DG 38:3

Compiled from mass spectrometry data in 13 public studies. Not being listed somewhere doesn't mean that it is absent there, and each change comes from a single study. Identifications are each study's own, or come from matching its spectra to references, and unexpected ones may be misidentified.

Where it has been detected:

* blood plasma (Homo sapiens) — 2 studies
* heart (Mus musculus) — 2 studies
* skeletal muscle (Homo sapiens) — 1 study
* heart left ventricle (Homo sapiens) — 1 study
* neuroblastoma PDX-derived organoid cells (Homo sapiens) — 1 study
* blood serum (Homo sapiens) — 1 study
* breast milk (Homo sapiens) — 1 study
* gastrocnemius muscle (Mus musculus) — 1 study
* C2C12 cells (Mus musculus) — 1 study
* brown adipose tissue (Mus musculus) — 1 study

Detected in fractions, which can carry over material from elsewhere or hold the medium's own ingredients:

* hepatocytes, lipid droplets (Mus musculus) — 1 study